**TG 49:5**

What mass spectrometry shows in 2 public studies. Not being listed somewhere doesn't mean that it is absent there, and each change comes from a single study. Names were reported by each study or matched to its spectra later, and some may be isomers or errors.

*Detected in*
breast milk (Homo sapiens)	1 study
ovary (Mytilus edulis)	1 study
testis (Mytilus edulis)	1 study

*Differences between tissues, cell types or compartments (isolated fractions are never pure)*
ovary vs testis — Mytilus edulis — 9.2x higher (n=43)